3-(N-Acetylcystein-S-yl)acetaminophen

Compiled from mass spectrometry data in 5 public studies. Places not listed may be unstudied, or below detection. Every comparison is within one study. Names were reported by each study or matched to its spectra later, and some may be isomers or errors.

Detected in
- urine (Homo sapiens)	2 studies
- blood plasma (Homo sapiens)	1 study
- feces (Homo sapiens)	1 study

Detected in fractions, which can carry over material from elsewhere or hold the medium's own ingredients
- urine, extracellular vesicles (Homo sapiens)	1 study